## Free volatiles in Merlot wine from deficit-irrigated versus fully irrigated vines

Merlot vines (Vitis vinifera) grown under a plastic cover were either fully irrigated or deficit irrigated from about 25 days after flowering until harvest. Grapes from each plot were microvinified separately as red wine in each of two seasons. The free volatile fraction was analysed by GC-MS/MS. Water deficit is known to alter berry secondary metabolism, for example by raising anthocyanin content.

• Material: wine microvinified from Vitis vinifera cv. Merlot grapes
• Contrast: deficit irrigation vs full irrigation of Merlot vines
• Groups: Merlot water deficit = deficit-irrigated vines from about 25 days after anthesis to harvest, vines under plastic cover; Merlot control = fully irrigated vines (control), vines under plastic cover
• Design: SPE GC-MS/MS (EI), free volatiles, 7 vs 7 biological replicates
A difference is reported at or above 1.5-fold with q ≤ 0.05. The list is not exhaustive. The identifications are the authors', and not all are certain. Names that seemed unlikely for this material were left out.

Of 44 compounds compared, 2 were higher and 5 lower in “Merlot water deficit” than in “Merlot control”.

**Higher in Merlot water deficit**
• Butyric acid	2×, 7/7 agree, q=0.007
• Isobutyric acid	1.7×, 5/7 agree, q=0.02

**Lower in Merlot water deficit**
• 2-Phenylethanol	3.6×, 7/7 agree, q=5e-06
• p-Cymene	2.6×, 6/6 agree, q=0.006
• 2-Hexen-1-ol	1.9×, 6/6 agree, q=0.02
• Ethyl octanoate	1.9×, 7/7 agree, q=0.02
• 1-Octen-3-ol	1.6×, 7/7 agree, q=0.009

2-Phenylethanol showed the largest drop, and ethyl octanoate, 1-octen-3-ol, 2-hexen-1-ol and p-cymene were also lower, while butyric and isobutyric acids rose.